**Metabolites in intestinal contents of wild-type C57BL/6-background mice, positive-ion LC-MS**

Intestinal contents were taken from mock-edited control mice on a C57BL/6 background. These animals are the reference for a mouse line overexpressing TLR5, the flagellin-sensing Toll-like receptor, in the intestine. The material combines host, dietary and microbial metabolites, and was analysed by untargeted positive-ion reverse-phase LC-MS.

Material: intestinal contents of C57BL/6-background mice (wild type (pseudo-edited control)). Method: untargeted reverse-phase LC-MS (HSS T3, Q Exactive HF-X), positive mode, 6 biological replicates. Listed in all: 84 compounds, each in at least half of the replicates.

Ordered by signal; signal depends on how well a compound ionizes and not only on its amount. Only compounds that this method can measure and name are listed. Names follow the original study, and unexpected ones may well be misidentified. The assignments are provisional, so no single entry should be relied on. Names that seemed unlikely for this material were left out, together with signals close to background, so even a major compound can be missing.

rank	molecule
1	LPC 16:0
2	LPC 18:2
3	LPE 15:0
4	Mesobilirubinogen
5	SPB 16:0;O2
6	LPC 18:1
7	Ile-Pro
8	7-Ketodeoxycholic acid
9	9-HODE
10	Hypoxanthine
11	Pantothenic acid
12	Ile-Leu
13	Val-Leu
14	Soyasaponin I
15	Thiamine
16	3,7-Dihydroxy-12-oxocholanoic acid
17	LPE 18:2
18	Val-Pro
19	Oleoyl ethanolamide
20	MG 18:1
21	13-HODE
22	Choline
23	Ser-Leu
24	Val-Val
25	LPE 18:1
26	LPC 22:6
27	LPC 16:1
28	12-Ketodeoxycholic acid
29	Gln-Ile
30	MG 18:2
31	Asp-Leu
32	Uracil
33	His-Leu
34	LPC 17:0
35	Daidzein
36	LPC 14:0
37	Arg-Leu
38	LPC 15:0
39	Lumichrome
40	Carnitine
41	DG 18:0_18:2
42	Sphinganine
43	N-Acetylhistamine
44	Ala-Pro
45	4-Pyridoxic acid
46	Tyr-Leu
47	Pyridoxine
48	Xanthine
49	Lys-Phe
50	Phe-Ile
51	Lys-Val
52	Histidine
53	Trp-Pro
54	3-Oxocholic acid
55	Stercobilin
56	Stearoyl ethanolamide
57	Cytosine
58	Citrulline
59	Adenine
60	Pro-Arg
61	Gly-Lys
62	Val-Phe
63	Guanine
64	Asp-Pro
65	Gly-Pro
66	Glu-Phe
67	Val-Trp
68	Val-Arg
69	N1-Acetylspermidine
70	Phenylacetylglycine
71	Enterolactone
72	Ser-Phe
73	4-Guanidinobutanoic acid
74	Spermine
75	Phe-Phe
76	5-Acetamidovaleric acid
77	Phenylpropionylglycine
78	N-Acetylcadaverine
79	Arg-Phe
80	9,10-DiHOME
81	Tryptophol
82	Dihydrodaidzein
83	Trp-Phe
84	3-Hydroxyphenylacetic acid

Lysophosphatidylcholines such as LPC 16:0 and LPC 18:2 top the list. Bacterial breakdown products of bilirubin, mesobilirubinogen and stercobilin, appear alongside oxidized bile acids such as 7-ketodeoxycholic acid. Numerous dipeptides, likely from protein digestion, and soy compounds from the diet (soyasaponin I, daidzein) are also prominent; the infection status of these animals is not specified.